**Dephospho-CoA**

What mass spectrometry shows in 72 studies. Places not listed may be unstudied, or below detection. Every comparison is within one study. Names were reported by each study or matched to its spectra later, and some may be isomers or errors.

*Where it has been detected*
liver (Mus musculus)  15 studies
cultured cells (Staphylococcus aureus)  3 studies
cultured cells (Escherichia coli)  2 studies
HEK293 cells (Homo sapiens)  2 studies
cultured cells (Klebsiella pneumoniae)  2 studies
gastrocnemius muscle (Mus musculus)  2 studies
heart (Mus musculus)  2 studies
brain (Mus musculus)  2 studies
liver (Rattus norvegicus)  2 studies
cultured cells (Salmonella enterica)  2 studies
liver (Capra hircus)  1 study
CHO cells (Cricetulus griseus)  1 study
mycelium (Glomerella cingulata)  1 study
NCI-H28 cells (Homo sapiens)  1 study
HK-2 cells (Homo sapiens)  1 study
THLE-2 cells (Homo sapiens)  1 study
SK-OV-3 cells (Homo sapiens)  1 study
Hep3B cells (Homo sapiens)  1 study
Ramos cells (Homo sapiens)  1 study
patient-derived xenograft tumor (Homo sapiens with Mus musculus)  1 study
SCC13 cells (Homo sapiens)  1 study
MCF-7 cells (Homo sapiens)  1 study
glioblastoma xenograft (Homo sapiens with Mus musculus)  1 study
H9 embryonic stem cells (Homo sapiens)  1 study
ascending aorta (Homo sapiens)  1 study
Panc 10.05 cells (Homo sapiens)  1 study
ISE6 cells (Ixodes scapularis)  1 study
ISE6 cells (Ixodes scapularis with Anaplasma phagocytophilum)  1 study
ISE6 cells (Ixodes scapularis with Borrelia burgdorferi)  1 study
ISE6 cells (Ixodes scapularis with Rickettsia buchneri)  1 study
cultured cells (Komagataella phaffii)  1 study
glioblastoma (Mus musculus)  1 study
tumor-associated macrophages (Mus musculus)  1 study
RAW264.7 cells (Mus musculus)  1 study
jejunum (Mus musculus)  1 study
MSIE cells (Mus musculus)  1 study
NIH-3T3 cells (Mus musculus)  1 study
embryonic stem cells (Mus musculus)  1 study
cerebral cortex (Mus musculus)  1 study
quadriceps muscle (Mus musculus)  1 study
macrophages (Mus musculus)  1 study
striatum (Mus musculus)  1 study
bone marrow-derived macrophages (Mus musculus)  1 study
liver (Oncorhynchus mykiss)  1 study
cultured cells (Pasteurella multocida)  1 study
cultured cells (Pseudomonas umsongensis)  1 study
esophagus (Rattus norvegicus)  1 study
NRK-49F cells (Rattus norvegicus)  1 study
cultured cells (Saccharomyces cerevisiae)  1 study
immature Sertoli cells (Sus scrofa)  1 study
heart (Sus scrofa)  1 study
mycelium (Verticillium dahliae)  1 study
enrichment culture (microbial community)  1 study

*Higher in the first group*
cells of Pseudomonas umsongensis strain CR14 | pvdA deletion vs wild type, both grown with 2.0 mg/L cadmium | 2.2× (n=6)
immortalized mouse embryonic fibroblasts (Pkm2 floxed, Cre-ER) | Pkm2 knockout (4-hydroxytamoxifen-induced Cre-ER) vs wild type | 1.6× (n=4)
human PC-3M prostate cancer cells | KMT9α siRNA knockdown vs control siRNA (72 h) | 1.8× (n=6)

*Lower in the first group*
surgically resected human ascending aorta tissue | thoracic aortic aneurysm vs non-diseased aorta | 1.9× (n=21)
liver of adult male C57BL/6J mice | high-fat diet vs standard diet, NQO1 transgenic | 2.7× (n=5)
immortalized mouse small intestinal epithelial (MSIE) cells | 2 mM butyrate (2 days) vs untreated | 1.9× (n=4)
human Ramos Burkitt lymphoma cells | BCR knockout vs wild type, both with oligomycin (1 µM overnight) | 2.5× (n=4)